Metabolite changes in mouse embryonic stem cells after two weeks of Cdk8/19 inhibition in serum/LIF

Mouse embryonic stem cells from four independent lines were grown in serum/LIF medium for two weeks, either with a Cdk8/19 inhibitor or with the DMSO vehicle alone. Cdk8 and Cdk19 are kinases of the Mediator complex that restrain enhancer activity. Blocking them boosts expression of key identity genes and stabilises the naïve pluripotent state, much as combined Mek1/2 and Gsk3 inhibition (2i) does. Whole-cell extracts were profiled by untargeted liquid chromatography–mass spectrometry.

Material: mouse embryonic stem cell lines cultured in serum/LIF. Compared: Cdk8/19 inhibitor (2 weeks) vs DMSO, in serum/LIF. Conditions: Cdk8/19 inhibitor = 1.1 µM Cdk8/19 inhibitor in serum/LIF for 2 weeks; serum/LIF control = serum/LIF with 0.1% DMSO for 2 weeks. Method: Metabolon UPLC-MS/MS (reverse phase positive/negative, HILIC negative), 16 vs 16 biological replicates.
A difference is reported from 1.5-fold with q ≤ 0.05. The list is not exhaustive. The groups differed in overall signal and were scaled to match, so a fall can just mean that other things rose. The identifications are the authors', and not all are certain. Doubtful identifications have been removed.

Of 427 compounds tested, 1 was higher and 1 lower in “Cdk8/19 inhibitor” than in “serum/LIF control”.

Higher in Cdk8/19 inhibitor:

| Molecule | Factor | Consistent replicates | q |
| --- | --- | --- | --- |
| UDP | 6.2-fold | 16/16 | 0.03 |

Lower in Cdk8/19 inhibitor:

| Name | Factor | Consistent replicates | q |
| --- | --- | --- | --- |
| Deoxycytidine | 6.6-fold | 16/16 | 0.02 |

Two metabolites pass the test, and both belong to pyrimidine metabolism: UDP is higher with the inhibitor and the deoxynucleoside deoxycytidine is lower. The biological replicates are four cell lines of different genetic backgrounds, each cultured several times, so differences between lines add to the spread.